Metabolite changes under nitrogen stress in the raphidophyte Heterosigma akashiwo

Heterosigma akashiwo is a raphidophyte alga whose blooms can kill fish. Cultures were grown in modified L1 seawater medium with 5 µM nitrate instead of 576 µM. They were harvested once growth had slowed relative to replete controls, which were collected in exponential phase. Intracellular metabolites were measured by targeted LC-MS and expressed per cell.

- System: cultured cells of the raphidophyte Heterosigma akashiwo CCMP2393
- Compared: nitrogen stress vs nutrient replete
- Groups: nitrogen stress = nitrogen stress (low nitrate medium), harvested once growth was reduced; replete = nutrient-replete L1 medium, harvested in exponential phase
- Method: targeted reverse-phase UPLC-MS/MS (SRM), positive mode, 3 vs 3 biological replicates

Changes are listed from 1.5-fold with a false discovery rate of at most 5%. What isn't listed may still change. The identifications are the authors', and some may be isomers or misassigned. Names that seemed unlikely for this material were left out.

Of 55 compounds compared, 19 were higher and 18 lower in “nitrogen stress” than in “replete”.

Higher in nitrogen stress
Name	Fold	Consistent replicates
Tyrosine	5.6×	3/3
Homarine	5.4×	3/3
Tryptophan	4.1×	3/3
Cytosine	3.4×	3/3
Biotin	3.1×	3/3
Ornithine	2.7×	3/3
Glycerol 3-phosphate	2.6×	3/3
Tryptamine	2.5×	3/3
4-Aminobenzoic acid	2.4×	3/3
Uracil	2.3×	3/3
4-Methyl-5-thiazoleethanol	2.2×	3/3
2-Aminoethylphosphonic acid	2.1×	3/3
Carnitine	2.1×	3/3
Thiamine	2×	3/3
Hypoxanthine	1.9×	3/3
Kynurenine	1.8×	3/3
Cysteine	1.7×	3/3
Histidine	1.7×	3/3
Hydroxyproline	1.5×	3/3

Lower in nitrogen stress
Name	Fold	Consistent replicates
S-Adenosylmethionine	30×	3/3
Valine	8×	3/3
Glutathione disulfide	6×	3/3
GABA	4.9×	3/3
Choline	4.4×	3/3
Folinic acid	4.3×	3/3
Spermidine	3.3×	3/3
Leucine	2.9×	3/3
Deoxyadenosine	2.9×	3/3
5'-Deoxyadenosine	2.9×	3/3
Riboflavin	2.8×	3/3
Citrulline	2.7×	3/3
5'-Methylthioadenosine	2.4×	3/3
Isoleucine	2.1×	3/3
UMP	2×	3/3
Arginine	1.7×	3/3
Cytidine	1.7×	3/3

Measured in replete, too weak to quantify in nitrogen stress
Metabolite	Replicates detected
Glutamine	3/3

Glutamine was not detected under nitrogen stress. Nitrogen-rich metabolites such as S-adenosylmethionine, GABA, citrulline, arginine and spermidine are also lower, while tyrosine, tryptophan and homarine rise. Stressed and control cultures were at different growth stages, so growth rate may contribute to the differences.